**2-Methylcitric acid**

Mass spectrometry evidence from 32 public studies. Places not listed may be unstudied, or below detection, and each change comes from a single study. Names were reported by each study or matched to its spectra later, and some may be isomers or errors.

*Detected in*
* urine (Homo sapiens) — 4 studies
* blood plasma (Homo sapiens) — 3 studies
* blood serum (Bos taurus) — 1 study
* head (Drosophila melanogaster) — 1 study
* cultured cells (Escherichia coli) — 1 study
* cecal contents (Gallus gallus) — 1 study
* cultured cells (Hannaella zeae) — 1 study
* HEK293 cells (Homo sapiens) — 1 study
* HCCLM3 cells (Homo sapiens) — 1 study
* blood serum (Homo sapiens) — 1 study
* feces (Homo sapiens) — 1 study
* MCF-7 cells (Homo sapiens) — 1 study
* MDA-MB-231 cells (Homo sapiens) — 1 study
* cultured cells (Klebsiella pneumoniae) — 1 study
* cultured cells (Komagataella phaffii) — 1 study
* feces (Mus musculus) — 1 study
* intestinal contents (Mus musculus) — 1 study
* gastrocnemius muscle (Mus musculus) — 1 study
* blood serum (Mus musculus) — 1 study
* liver (Mus musculus) — 1 study
* brain (Mus musculus) — 1 study
* cultured cells (Mycobacterium tuberculosis) — 1 study
* mycelium (Penicillium italicum) — 1 study
* colon (Rattus norvegicus) — 1 study
* blood plasma (Rattus norvegicus) — 1 study
* cultured cells (Saccharomyces cerevisiae) — 1 study
* hot spring microbial mat (microbial community) — 1 study

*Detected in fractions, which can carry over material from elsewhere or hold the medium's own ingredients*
* duodenum, mucus (Camelus bactrianus) — 1 study
* jejunum, mucus (Camelus bactrianus) — 1 study
* ileum, mucus (Camelus bactrianus) — 1 study

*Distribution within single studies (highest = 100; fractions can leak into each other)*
* Camelus bactrianus: duodenum mucus 100, jejunum mucus 26, ileum mucus 26

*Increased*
* pooled human serum vs RPMI medium (2 h) [cells of the clinical Escherichia coli isolate MS14384]: 3.3x (n=6)
* pooled human serum vs RPMI medium (2 h) [cells of the clinical Escherichia coli isolate MS14386]: 6x (n=6)
* pooled human serum vs RPMI medium (2 h) [cells of the clinical Escherichia coli isolate MS14387]: 9.1x (n=6)
* redeye mutant vs iso31 control [heads of mixed-sex adult Drosophila melanogaster on the iso31 background]: 2.7x (n=5)

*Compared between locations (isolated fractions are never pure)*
* ileal vs duodenal Peyer's patches [Camelus bactrianus mucus]: 3x lower (n=6)